**Small molecules in the medial prefrontal cortex of wild-type C57BL/6J mice (negative-ion LC-MS)**

The medial prefrontal cortex was dissected from adult male wild-type C57BL/6J mice raised under specific-pathogen-free conditions, snap-frozen and extracted with cold methanol. The extracts were profiled by untargeted reverse-phase liquid chromatography–mass spectrometry in negative-ion mode. These mice were the controls in a study of secretagogin-deficient mice, which develop diabetes, gut dysbiosis and anxiety-like behaviour.

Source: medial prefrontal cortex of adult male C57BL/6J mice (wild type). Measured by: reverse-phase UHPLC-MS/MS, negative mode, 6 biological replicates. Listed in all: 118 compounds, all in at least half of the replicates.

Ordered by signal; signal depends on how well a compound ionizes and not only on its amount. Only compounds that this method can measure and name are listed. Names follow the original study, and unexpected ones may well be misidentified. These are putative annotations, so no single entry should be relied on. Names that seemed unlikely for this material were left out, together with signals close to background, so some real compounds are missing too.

* Arachidonic acid
* N-Acetylaspartic acid
* Docosahexaenoic acid
* Taurine
* AMP
* LPC 16:0
* IMP
* Ascorbic acid
* Malic acid
* Citric acid
* GMP
* Pantothenic acid
* Aspartic acid
* PC 16:0_18:1
* PE 18:0_22:6
* UDP-galactose
* Glutamine
* Adrenic acid
* UMP
* ADP
* LPI 20:4
* Guanosine
* PC 16:0_16:0
* ADP-ribose
* LPE 20:4
* Uridine
* LPE 18:0
* PC 16:0_20:4
* PC 18:0_18:1
* Fumaric acid
* PE 18:0_22:4
* PC 16:0_22:6
* PE O-18:2_18:1
* PE O-18:1_20:4
* FA 20:1
* LPI 16:0
* N-Acetylglutamic acid
* Creatinine
* PE O-18:2_20:4
* LPC 20:4
* N-Acetylneuraminic acid
* LPC 18:0
* LPG 16:0
* Ribulose 5-phosphate
* PG 16:0_18:1
* PS 18:0_18:1
* 2-Hydroxyglutaric acid
* GABA
* LPC 22:6
* Cytidine
* Succinic acid
* PE 16:0_18:1
* UDP-N-acetylglucosamine
* 3-Hydroxybutyric acid
* Dihomo-gamma-linolenic acid
* PS 18:1_18:1
* EPA
* PG 18:0_18:1
* PS 18:1_20:4
* Anserine
* PI 16:0_20:4
* Glucose 6-phosphate
* UDP-glucuronic acid
* LPS 18:0
* Phosphoethanolamine
* LPC 16:1
* PC 18:0_22:6
* Stearic acid
* PI 18:1_20:4
* FA 22:5
* FAD
* LPE 22:4
* LPC 18:2
* Deoxyguanosine
* PG 18:1_18:1
* Coenzyme A
* Mannose 6-phosphate
* PC 18:1_22:6
* PC 14:0_16:0
* LPS 18:1
* PS 18:0_22:4
* PE 16:0_22:4
* LPI 18:1
* LPS 20:4
* FA 20:2
* Cer 18:1;O2/16:0
* PS 18:0_20:4
* PC 16:0_22:4
* Sedoheptulose 7-phosphate
* LPE 18:2
* PI 16:0_22:6
* FMN
* LPI 22:6
* Pyridoxal 5'-phosphate
* Quinolinic acid
* cAMP
* ATP
* LPA 18:1
* Xanthosine
* Methionine sulfoxide
* PE O-18:0_20:4
* PE 16:0_22:6
* PS 18:1_22:6
* LPA 20:4
* NAD+
* PC O-16:0_20:4
* Lysine
* NADH
* 5-Methyltetrahydrofolic acid
* PI 18:0_18:2
* Gly-Ile
* PI 18:0_18:1
* SHexCer 34:1;2O
* PA 16:0_16:1
* SHexCer 36:1;O2
* PS 16:0_18:1
* 5-Hydroxytryptophan
* PA 16:0_22:6

N-acetylaspartic acid, a metabolite made mainly by neurons, ranks near the top, along with taurine and the brain-enriched polyunsaturated fatty acids arachidonic acid and docosahexaenoic acid. Free arachidonic and docosahexaenoic acids are released from membrane phospholipids within minutes of death or ischaemia, so their levels partly reflect how fast the tissue was frozen. Many phospholipids with these polyunsaturated chains were also detected, including PE 18:0_22:6 and plasmalogen PE species.